Metabolites in high-virulence clinical Acinetobacter baumannii isolates grown in LB broth

Acinetobacter baumannii is a Gram-negative opportunistic pathogen and a major cause of hospital-acquired infections. Clinical isolates were classed as high-virulence. The isolates were grown in LB broth to an optical density (OD600) of 1.0. Cells were then quenched in cold methanol and their small molecules were profiled by gas chromatography–mass spectrometry after derivatization.

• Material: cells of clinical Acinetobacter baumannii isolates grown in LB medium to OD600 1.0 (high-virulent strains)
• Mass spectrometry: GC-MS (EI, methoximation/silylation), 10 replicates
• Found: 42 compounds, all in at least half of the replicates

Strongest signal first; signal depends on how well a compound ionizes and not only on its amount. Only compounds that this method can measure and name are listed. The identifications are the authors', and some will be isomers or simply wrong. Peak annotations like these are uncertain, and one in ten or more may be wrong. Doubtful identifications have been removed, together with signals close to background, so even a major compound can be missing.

Rank	Name
1	Glycine
2	Palmitic acid
3	Valine
4	Leucine
5	Oleic acid
6	Isoleucine
7	Tyrosine
8	Ethanolamine
9	Glutamic acid
10	Ornithine
11	Stearic acid
12	Alanine
13	Threonine
14	Proline
15	myo-Inositol
16	Tryptophan
17	Glycolic acid
18	FA 16:1
19	Adenosine
20	Cysteine
21	Adenine
22	Hypoxanthine
23	2-Oxoglutaric acid
24	Gluconic acid
25	Asparagine
26	Uridine
27	Uric acid
28	Cystine
29	Thymine
30	1-Methylguanine
31	Serine
32	Indole-3-acetic acid
33	Citric acid
34	Cytidine
35	Lactic acid
36	Lysine
37	N-Acetylglucosamine
38	Uracil
39	2-Aminobutyric acid
40	Oxalic acid
41	Myristic acid
42	Fumaric acid

Free amino acids lead the list, with glycine first, followed by valine, leucine, isoleucine and tyrosine. Palmitic, oleic and stearic acids also rank high; as free fatty acids they may partly arise from membrane lipid breakdown during extraction. Any medium carried over with the cells could also contribute some compounds.